## Positive-ion lipid levels in M. smegmatis wild type, patA deletion and patA overexpression strains

Three strains of M. smegmatis mc2 155 were grown to mid-log phase in 7H9 medium with kanamycin: wild type, a deletion mutant of patA and a strain overexpressing patA from a plasmid. PatA is an acyltransferase in the synthesis of phosphatidylinositol mannosides, key glycolipids of the mycobacterial envelope. Lipids were compared by C30 reverse-phase LC-MS/MS in positive ion mode.

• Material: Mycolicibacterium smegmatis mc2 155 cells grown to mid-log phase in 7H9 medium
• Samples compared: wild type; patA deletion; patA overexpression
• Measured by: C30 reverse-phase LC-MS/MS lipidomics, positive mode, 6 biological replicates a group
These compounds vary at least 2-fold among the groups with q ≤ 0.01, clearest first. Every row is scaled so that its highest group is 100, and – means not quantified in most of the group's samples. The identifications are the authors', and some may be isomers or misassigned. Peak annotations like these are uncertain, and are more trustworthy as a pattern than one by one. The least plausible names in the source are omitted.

| compound | wild type | patA deletion | patA overexpression |
| --- | --- | --- | --- |
| Mycobactin 20:1 Fe | 63 | 20 | 100 |
| TG 16:0_16:0_19:0 | 53 | 100 | 41 |
| CL 16:1_18:0_18:1_18:1 | 55 | 37 | 100 |
| TG 48:2 | 62 | 100 | 40 |
| Tryptophan | 95 | 45 | 100 |
| Dihydromenaquinone 9 | 75 | 43 | 100 |

The iron-bound mycobactin, the siderophore of mycobacteria, is lowest in the patA deletion and highest with patA overexpressed. Dihydromenaquinone-9 and tryptophan follow a similar pattern. Two triacylglycerols, TG 16:0_16:0_19:0 and TG 48:2, instead peak in the deletion mutant.